TG 18:2_22:5_22:6

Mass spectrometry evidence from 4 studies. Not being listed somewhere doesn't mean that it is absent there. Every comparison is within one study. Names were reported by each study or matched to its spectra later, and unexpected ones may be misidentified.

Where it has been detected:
liver (Mus musculus): 2 studies
blood plasma (Mus musculus): 1 study
heart (Mus musculus): 1 study

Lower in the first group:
four weeks of swimming exercise vs sedentary, in heart tissue of C57BL/6J mice: 2.4x (n=5)